# p-Coumaroylputrescine

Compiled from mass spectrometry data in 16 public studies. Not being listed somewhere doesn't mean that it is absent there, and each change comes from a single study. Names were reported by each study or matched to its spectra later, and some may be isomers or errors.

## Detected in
* fine root (Arrhenatherum elatius); 1 study
* leaf (Camellia lanceoleosa); 1 study
* root (Camellia lanceoleosa); 1 study
* stem (Camellia lanceoleosa); 1 study
* flower (Camellia lanceoleosa); 1 study
* seed coat (Camellia lanceoleosa); 1 study
* seed kernel (Camellia lanceoleosa); 1 study
* leaf (Chimonobambusa quadrangularis); 1 study
* bud (Lycium barbarum); 1 study
* fruit and vegetable juice (Malus domestica with Brassica oleracea with Rubus fruticosus with Citrus aurantiifolia with Zingiber officinale); 1 study
* fine root (Medicago x varia); 1 study
* leaf (Nicotiana benthamiana); 1 study
* root (Nicotiana tabacum); 1 study
* shoot (Secale cereale); 1 study
* leaf (Solanum tuberosum); 1 study
* shoot (Solanum tuberosum); 1 study
* fine root (Trisetum flavescens); 1 study
* root (Triticum aestivum); 1 study
* anther (Triticum aestivum with Fusarium graminearum); 1 study
* grain (Triticum aestivum); 1 study
* leaf (Vicia cracca); 1 study
* leaf (Zea mays); 1 study

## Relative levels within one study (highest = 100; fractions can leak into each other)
* Camellia lanceoleosa: seed coat 100, leaf 85, stem 69, flower 63, down to root 16

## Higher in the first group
* anthers of Triticum aestivum plants at flowering; Fusarium graminearum co-culture 24 h vs 0 h: 22-fold (n=3)
* bracts of field-grown Ephedra monosperma plants; fourth vs first developmental stage, bracts: quantified only in bract stage 4 (n=3)
* leaves of Zea mays B73 seedlings; 48 h re-watering vs 96 h PEG-6000 osmotic stress: 1.5-fold (n=3)
* third leaves of Triticum aestivum cv. Alixan plants; Zymoseptoria tritici inoculated vs mock-inoculated, 3 days after inoculation: 2.1-fold (n=9)
* third leaves of Triticum aestivum cv. Alixan plants; Zymoseptoria tritici inoculated vs mock-inoculated, 13 days after inoculation: 6-fold (n=9)
* roots of Nicotiana tabacum plants grown in rhizoboxes; chemical plus bio-organic fertilizer vs chemical fertilizer alone: 3.6-fold (n=3)
* roots of Nicotiana tabacum plants grown in rhizoboxes; chemical plus organic fertilizer vs chemical fertilizer alone: 2.4-fold (n=3)

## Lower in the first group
* third leaves of Triticum aestivum cv. Alixan plants; rhamnolipid Rh-Est-C12 vs mock spray, both inoculated with Z. tritici, 5 days after treatment: 5.2-fold (n=9)

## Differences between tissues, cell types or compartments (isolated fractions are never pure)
* Arrhenatherum elatius; leaf vs fine root: 10-fold lower (n=24)
* Festuca rubra; leaf vs fine root: 3.4-fold lower (n=21)
* Medicago x varia; leaf vs fine root: 7-fold lower (n=20)
* Vicia cracca; leaf vs fine root: 10-fold higher (n=30)
* Camellia lanceoleosa; root vs leaf: 3.5-fold lower (n=3)
* Camellia lanceoleosa; seed kernel vs seed coat: 4.9-fold lower (n=3)
* Ephedra monosperma; stem vs bract, third developmental stage: quantified only in bract stage 3 (n=3)
* Ephedra monosperma; stem vs bract, fourth developmental stage: quantified only in bract stage 4 (n=3)